9,10-Dihydroxy-12-octadecenoic acid

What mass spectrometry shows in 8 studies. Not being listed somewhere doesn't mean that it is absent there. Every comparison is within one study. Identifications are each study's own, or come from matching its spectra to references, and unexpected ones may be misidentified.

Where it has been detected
feces (Mus musculus)  2 studies
blood plasma (Bos taurus)  1 study
blood plasma (Mus musculus)  1 study
cecal contents (Mus musculus)  1 study
colon contents (Mus musculus)  1 study
blood serum (Ovis aries)  1 study
blood serum (Rattus norvegicus)  1 study

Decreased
cefoperazone in drinking water vs clean water [feces of mice]: 2.9-fold (n=5)